== Polar metabolites of the mouse placenta at embryonic day 15.5 ==

Whole placentas were collected from pregnant mice at embryonic day 15.5, in late gestation, and extracted with chloroform–methanol for untargeted reverse-phase LC-MS in positive ion mode. The placenta carries nutrients, including amino acids and carnitine, from the maternal circulation to the fetus.

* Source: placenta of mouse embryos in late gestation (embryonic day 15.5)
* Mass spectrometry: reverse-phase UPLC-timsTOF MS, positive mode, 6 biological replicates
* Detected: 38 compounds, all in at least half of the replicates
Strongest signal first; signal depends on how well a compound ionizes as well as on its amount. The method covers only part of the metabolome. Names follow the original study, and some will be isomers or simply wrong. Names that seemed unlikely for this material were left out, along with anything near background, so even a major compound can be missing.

1. Hypoxanthine
2. Carnitine
3. Phenylalanine
4. Leucine
5. CAR 3:0
6. Tyrosine
7. Pantothenic acid
8. Inosine
9. Tryptophan
10. Isoleucine
11. Adenosine
12. Guanosine
13. Glutathione
14. CAR 16:0
15. Kynurenine
16. CAR 6:0
17. Choline
18. Spermidine
19. gamma-Glu-Met
20. gamma-Glu-Leu
21. CAR 18:0
22. Proline
23. Glutathione disulfide
24. Arginine
25. 5'-Methylthioadenosine
26. Lysine
27. Spermine
28. CAR 8:0
29. gamma-Glu-Tyr
30. Uracil
31. Riboflavin
32. Glutamine
33. 1-Methylguanosine
34. Bilirubin
35. Indolelactic acid
36. GMP
37. Creatinine
38. Cytidine

Purine breakdown products (hypoxanthine, inosine, adenosine, guanosine) sit near the top with essential amino acids and carnitine plus short- and long-chain acylcarnitines. Hypoxanthine and inosine can build up from ATP breakdown between dissection and freezing. The placenta holds maternal and fetal blood, so part of the signal comes from blood.